# Metabolites detected in rat serum by positive-mode HILIC LC-MS in an ovalbumin passive cutaneous anaphylaxis study

Sprague-Dawley rats were used in a passive cutaneous anaphylaxis model, in which ovalbumin challenge of sensitized skin triggers an acute IgE-mediated reaction resembling urticaria. Serum came from untreated controls, from challenged animals, and from challenged animals treated with approaches such as electroacupuncture. Metabolites were separated on an amide (HILIC) column, detected in positive ion mode on a quadrupole time-of-flight instrument, and identified by accurate mass and MS/MS spectra. The list covers compounds identified across all samples together.

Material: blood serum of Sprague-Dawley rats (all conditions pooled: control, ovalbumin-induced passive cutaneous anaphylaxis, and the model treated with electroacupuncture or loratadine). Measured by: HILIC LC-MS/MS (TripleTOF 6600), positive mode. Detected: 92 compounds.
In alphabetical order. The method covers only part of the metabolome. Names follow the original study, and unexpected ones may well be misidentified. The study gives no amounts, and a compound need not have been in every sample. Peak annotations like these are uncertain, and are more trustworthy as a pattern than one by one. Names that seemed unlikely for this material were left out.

1-Methyladenosine; 1-Methylnicotinamide; 2-Aminoadipic acid; 3-Hydroxybutyrylcarnitine; 3-Hydroxyisovalerylcarnitine; 3-Methylhistidine; 4-Acetamidobutanoic acid; 5'-Methylthioadenosine; ADMA; Ala-Ile; Allantoin; Anserine; Arginine; Asparagine; Aspartic acid; Betaine; CAR 12:0; CAR 16:0.
CAR 18:1; CAR 18:2; CAR 2:0; CAR 3:0; CAR 4:0; CAR 5:0; CAR 6:0; CAR 8:0; Carnitine; Cer 18:1;O2/24:1; Cholesterol; Choline; Corticosterone; Creatine; Creatinine; Daidzein; DG 16:0_16:0; DG 18:2_18:2.
Dimethylglycine; Erythritol; FA 18:3; Genistein; Glutamine; Glutarylcarnitine; Glutathione; Glycerophosphocholine; Histidine; Homocitrulline; Imidazoleacetic acid; Indole-3-carboxylic acid; LPC 14:0; LPC 15:0; LPC 16:0; LPC 17:0; LPC 18:0; LPC 18:1.
LPC 18:2; LPC P-16:0; Lysine; Methionine; Methionine sulfoxide; MG 16:0; MG 18:0; MG 18:2; MG 20:4; N-Acetylalanine; N-Acetylglutamine; N-Acetylhistidine; N-Acetyltyrosine; Nicotinamide; Oleoyl ethanolamide; PC 16:0_16:0; PC 16:0_18:2; PC 16:0_22:6.
PC 18:1_18:1; PC O-16:0/18:1; PC O-16:0/20:4; PC P-18:0/20:4; Phenylalanine; PI 18:0_20:4; Pipecolic acid; Pro-Hyp; SM 18:1;O2/18:0; SM 18:1;O2/18:1; SM 18:1;O2/24:1; SM 34:1;O2; Sphingosine; Stachydrine; Threonine; Trigonelline; Trimethylamine N-oxide; Tyrosine.
Urea; Uridine.

A series of acylcarnitines was identified, from acetylcarnitine through long-chain species, together with free carnitine, reflecting fatty acid transport into mitochondria. The soy isoflavones daidzein and genistein, and the plant compounds trigonelline and stachydrine, most likely come from the animals' chow and not from rat metabolism. Corticosterone, the main glucocorticoid in rodents, was also identified.